# Cytidylyl-(3'-5')-adenosine

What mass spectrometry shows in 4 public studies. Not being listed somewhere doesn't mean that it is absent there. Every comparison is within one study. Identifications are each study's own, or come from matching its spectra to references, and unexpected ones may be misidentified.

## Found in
* feces (Homo sapiens) | 1 study
* cecal contents (Mus musculus) | 1 study
* feces (Mus musculus) | 1 study
* cecal content (Rattus norvegicus) | 1 study